Title: Heptanoylglycine

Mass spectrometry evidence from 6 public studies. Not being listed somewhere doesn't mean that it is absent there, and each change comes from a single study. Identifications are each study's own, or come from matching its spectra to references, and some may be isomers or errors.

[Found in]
blood serum (Mus musculus)	4 studies
blood plasma (Mus musculus)	1 study
liver (Mus musculus)	1 study

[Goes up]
postnatal day 56 vs postnatal day 21, vehicle-treated — liver of C57BL/6 mice — 2.1-fold (n=6)